Title: Asp-His

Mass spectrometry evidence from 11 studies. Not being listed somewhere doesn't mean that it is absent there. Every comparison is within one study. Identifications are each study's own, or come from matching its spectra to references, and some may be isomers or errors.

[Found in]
• cecum (Gallus gallus)	1 study
• jejunal contents (Gallus gallus)	1 study
• blood plasma (Homo sapiens)	1 study
• blood serum (Homo sapiens)	1 study
• liver (Mus musculus)	1 study
• blood serum (Mus musculus)	1 study
• colon (Rattus norvegicus)	1 study
• cecal contents (Rattus norvegicus)	1 study
• intestinal contents (Siniperca chuatsi)	1 study

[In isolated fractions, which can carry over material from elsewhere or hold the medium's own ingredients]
• cultured cells, culture medium (Akkermansia muciniphila)	1 study
• cell suspension culture, soluble fraction (Arabidopsis thaliana)	1 study